**Effect of low versus intermediate ammonium supply on poplar xylem sap phenolics**

Poplars (Populus × canescens, clone INRA 717-1B4) were raised in a greenhouse on ammonium as their nitrogen form, after an initial acclimation on nitrate. For the last three weeks they received either 0.4 mM or 2 mM NH4Cl. Sap was then collected from the cut stumps by root pressure. Nitrogen limitation is classically associated with greater allocation to carbon-based defense compounds such as phenolics.

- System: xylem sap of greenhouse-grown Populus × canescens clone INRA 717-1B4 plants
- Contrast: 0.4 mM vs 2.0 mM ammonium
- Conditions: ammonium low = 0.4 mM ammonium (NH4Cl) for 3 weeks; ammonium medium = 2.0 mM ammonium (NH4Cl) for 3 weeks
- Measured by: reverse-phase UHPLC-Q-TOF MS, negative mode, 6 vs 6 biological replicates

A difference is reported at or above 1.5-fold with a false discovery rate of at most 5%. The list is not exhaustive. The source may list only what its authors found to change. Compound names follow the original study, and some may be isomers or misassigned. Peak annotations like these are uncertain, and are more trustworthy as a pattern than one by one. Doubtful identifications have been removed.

Of 36 compounds compared, 32 were higher and 1 lower in “ammonium low” than in “ammonium medium”.

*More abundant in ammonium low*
molecule	factor	replicates_agreeing
Catechin	15-fold	6/6
Aromadendrin 7-O-glucoside	5.9-fold	6/6
Salicylic acid	5.2-fold	6/6
4-Hydroxybenzoic acid glucoside	4.6-fold	6/6
1-O-p-Coumaroyl-beta-D-glucose	3.9-fold	6/6
G(8-O-4)S(8-O-4)S(8-8)S	3.8-fold	6/6
G(8-O-4)G(8-O-4)S(8-8)S	2.9-fold	6/6
G(8-O-4)G(8-O-4)S(8-5)G	2.7-fold	6/6
Salicortin	2.6-fold	6/6
G(8-O-4)S(8-5)G	2.6-fold	6/6
Galloyl glucose	2.5-fold	6/6
Salirepin	2.5-fold	6/6
G(8-O-4)X(8-O-4)X	2.4-fold	6/6
Vanillic acid glucoside	2.4-fold	6/6
G(8-O-4)S(8-O-4)X(8-O-4)X	2.3-fold	6/6
G(8-O-4)S	2.3-fold	6/6
2'-O-Acetylsalicin	2.3-fold	6/6
Salicylic acid glucoside	2.3-fold	6/6
Caffeic acid 3-glucoside	2.3-fold	6/6
Dihydroxybenzoic acid	2.2-fold	6/6
G(8-O-4)X	2.2-fold	6/6
Isograndidentatin A	2.1-fold	6/6
7-O-Methylnaringenin furanosyl-(1-6)-glucopyranoside	2.1-fold	6/6
Gentisic acid 5-O-glucoside	2.1-fold	6/6
Isosalicin	2-fold	6/6
Grandidentatin	1.9-fold	6/6
Trichocarposide	1.9-fold	5/6
Syringic acid glucoside	1.8-fold	6/6
Populin	1.8-fold	6/6
Salicyloylsalicin	1.7-fold	6/6
G(8-O-4)G	1.6-fold	6/6
threo-Guaiacylglycerol beta-coniferyl ether	1.6-fold	6/6

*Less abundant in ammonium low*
compound	factor	replicates_agreeing
2-Hydroxybenzyl alcohol	4.1-fold	6/6

Under low ammonium, almost every detected phenolic rises in the sap. The flavonoids catechin (14.8-fold) and aromadendrin 7-O-glucoside show the largest increases, followed by salicylic acid. Salicyl alcohol (2-hydroxybenzyl alcohol), by contrast, falls (4.1-fold).